## Polar metabolites in sham-operated mouse left ventricle (HILIC, negative ion mode)

Left ventricular tissue was taken from male C57BL/6J mice that had the open-chest surgery used to create myocardial ischemia-reperfusion, but without the coronary artery being occluded. These sham hearts are the uninjured reference. Metabolites were extracted in aqueous methanol and measured with a targeted multiple-reaction-monitoring panel after hydrophilic-interaction chromatography in negative ion mode, which favours acids, phosphates and other polar anions.

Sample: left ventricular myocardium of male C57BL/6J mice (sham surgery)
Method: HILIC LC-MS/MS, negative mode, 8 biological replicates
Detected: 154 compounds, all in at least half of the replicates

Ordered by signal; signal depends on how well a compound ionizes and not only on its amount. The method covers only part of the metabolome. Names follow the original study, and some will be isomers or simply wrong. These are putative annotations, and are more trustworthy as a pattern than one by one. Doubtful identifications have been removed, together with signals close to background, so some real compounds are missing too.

| Name | Detected in |
| --- | --- |
| LPE 22:6 | 8/8 |
| Creatine | 8/8 |
| Aspartic acid | 8/8 |
| Ribose 5-phosphate | 8/8 |
| Glucose 1-phosphate | 8/8 |
| Citric acid | 8/8 |
| Fructose 6-phosphate | 8/8 |
| LPE 18:0 | 8/8 |
| Malic acid | 8/8 |
| Uridine | 8/8 |
| Isocitric acid | 8/8 |
| IMP | 8/8 |
| Phosphate | 8/8 |
| Aconitic acid | 8/8 |
| Imidazoleacetic acid | 8/8 |
| Phosphoethanolamine | 8/8 |
| Threonine | 8/8 |
| Alanine | 8/8 |
| Citrulline | 8/8 |
| Taurine | 8/8 |
| 2-Oxoglutaric acid | 8/8 |
| LPE 22:5 | 8/8 |
| Allantoin | 8/8 |
| Hypoxanthine | 8/8 |
| Fructose 1,6-bisphosphate | 8/8 |
| GMP | 8/8 |
| Inositol 1-phosphate | 8/8 |
| Glycerophosphoglycerol | 8/8 |
| Pyrophosphate | 8/8 |
| p-Cresol sulfate | 8/8 |
| N-Acetylaspartic acid | 8/8 |
| LPI 20:4 | 8/8 |
| Serine | 8/8 |
| Fumaric acid | 8/8 |
| PG 16:0_20:4 | 8/8 |
| Docosahexaenoic acid | 8/8 |
| Glycerol 3-phosphate | 8/8 |
| Adenine | 8/8 |
| Lactic acid | 8/8 |
| Histidine | 8/8 |
| Adenosine | 8/8 |
| Pseudouridine | 8/8 |
| LPS 18:0 | 8/8 |
| 3-Hydroxybutyric acid | 8/8 |
| Inosine | 8/8 |
| N2,N2-Dimethylguanosine | 8/8 |
| Succinyladenosine | 8/8 |
| Hypotaurine | 8/8 |
| PG 16:0_18:1 | 8/8 |
| N-Acetylornithine | 8/8 |
| Succinic acid | 8/8 |
| 3-Phosphoglyceric acid | 8/8 |
| Docosapentaenoic acid | 8/8 |
| CDP-choline | 8/8 |
| Cytidine | 8/8 |
| UDP-galactose | 8/8 |
| myo-Inositol | 8/8 |
| UDP-glucuronic acid | 8/8 |
| PC 16:0_20:4 | 8/8 |
| CDP-ethanolamine | 8/8 |
| AMP | 8/8 |
| 2-Hydroxyisocaproic acid | 8/8 |
| Cholesterol sulfate | 8/8 |
| FAD | 8/8 |
| Glucose | 8/8 |
| UDP-glucose | 8/8 |
| LPI 18:2 | 8/8 |
| 4'-Phosphopantothenic acid | 8/8 |
| Glycine | 8/8 |
| Pro-Gly | 8/8 |
| Deoxyuridine | 8/8 |
| N-Acetylglutamine | 8/8 |
| Pro-Val | 8/8 |
| gamma-Glu-Gln | 8/8 |
| FA 20:3 | 8/8 |
| Pyridoxal | 8/8 |
| LPS 18:2 | 8/8 |
| Phosphoenolpyruvic acid | 8/8 |
| Glyceric acid | 8/8 |
| CMP | 8/8 |
| Methionine sulfoxide | 8/8 |
| 2-Hydroxy-3-methylbutyric acid | 8/8 |
| Ascorbic acid | 8/8 |
| Palmitic acid | 8/8 |
| Saccharopine | 8/8 |
| Arg-Ser | 8/8 |
| His-Ser | 8/8 |
| Asn-Asp | 8/8 |
| Sorbitol | 8/8 |
| trans-4-Hydroxyproline | 8/8 |
| UDP | 8/8 |
| UDP-N-acetylgalactosamine | 8/8 |
| ATP | 8/8 |
| Deoxycytidine | 8/8 |
| PC 16:1_18:2 | 8/8 |
| Dihydrouracil | 8/8 |
| Thymidine | 8/8 |
| 3-Hydroxyisovaleric acid | 8/8 |
| PC 22:6_22:6 | 8/8 |
| N-Acetylarginine | 8/8 |
| N6-Acetyllysine | 8/8 |
| Leu-Gly | 8/8 |
| LPI 16:0 | 8/8 |
| Ala-Glu | 8/8 |
| Glu-Ile | 8/8 |
| Ala-Ser | 8/8 |
| LPC 20:0 | 8/8 |
| Glucuronic acid | 8/8 |
| Ala-Gln | 8/8 |
| Pyroglutamic acid | 8/8 |
| Thr-Asp | 8/8 |
| Gly-Thr | 8/8 |
| NADPH | 8/8 |
| Val-Arg | 8/8 |
| PC 20:4_22:6 | 8/8 |
| Taurocholic acid | 8/8 |
| Glu-Glu | 8/8 |
| 3-Methyl-2-oxobutanoic acid | 8/8 |
| Glu-Ser | 8/8 |
| MG 16:0 | 8/8 |
| FA 22:4 | 8/8 |
| PE 18:0_22:6 | 8/8 |
| N-Acetyltyrosine | 8/8 |
| Asn-Phe | 8/8 |
| Cystine | 8/8 |
| Asp-Leu | 8/8 |
| Isoleucine | 8/8 |
| Glu-Val | 8/8 |
| Asp-Ile | 8/8 |
| Glutathione disulfide | 8/8 |
| PE 16:0_20:4 | 8/8 |
| Carbamoylaspartic acid | 8/8 |
| N-Acetylvaline | 8/8 |
| Maltose | 8/8 |
| Asp-Lys | 8/8 |
| Guanidoacetic acid | 8/8 |
| Gln-Gln | 8/8 |
| gamma-Glu-Ala | 8/8 |
| Thr-His | 8/8 |
| 5-Hydroxyindoleacetic acid | 8/8 |
| Ser-Val | 8/8 |
| Arg-Ala | 8/8 |
| Dihydroorotic acid | 6/8 |
| Indole-3-propionic acid | 8/8 |
| Tyr-Val | 8/8 |
| Cystathionine | 8/8 |
| Ile-Val | 8/8 |
| GTP | 8/8 |
| Uric acid | 8/8 |
| His-Ile | 7/8 |
| Indolelactic acid | 8/8 |
| Thr-Val | 8/8 |
| dTMP | 8/8 |
| Arg-Val | 5/8 |

Creatine, part of the phosphocreatine energy buffer of muscle, is among the strongest signals. TCA-cycle acids (citrate, isocitrate, malate, aconitate, 2-oxoglutarate) and sugar phosphates from glycolysis and the pentose phosphate pathway are also prominent. Signal strength in a targeted panel depends on how well each compound ionizes, so ranks are not a direct measure of concentration.